== Fecal metabolites in pulmonary tuberculosis versus healthy adults (negative-ion LC-MS) ==

Stool from adults with pulmonary tuberculosis was compared with stool from healthy volunteers using untargeted reversed-phase LC-MS/MS in negative ion mode. Tuberculosis and its antibiotic treatment can both alter the gut microbial community and the metabolites it produces.

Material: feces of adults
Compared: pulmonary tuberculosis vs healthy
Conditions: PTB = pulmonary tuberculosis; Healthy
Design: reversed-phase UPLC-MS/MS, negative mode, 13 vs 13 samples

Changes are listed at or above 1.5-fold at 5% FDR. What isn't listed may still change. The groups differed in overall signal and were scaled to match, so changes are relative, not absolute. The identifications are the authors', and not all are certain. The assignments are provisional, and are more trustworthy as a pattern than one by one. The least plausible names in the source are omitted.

Of 82 compounds tested, 1 was higher and none lower in “PTB” than in “Healthy”.

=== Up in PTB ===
Compound	Fold	Same direction in
Phenyllactic acid	4.6x	13/13

Phenyllactic acid, a product of bacterial phenylalanine metabolism made notably by lactic acid bacteria, is higher in tuberculosis. Patients were probably under antituberculosis therapy, which may account for part of the difference.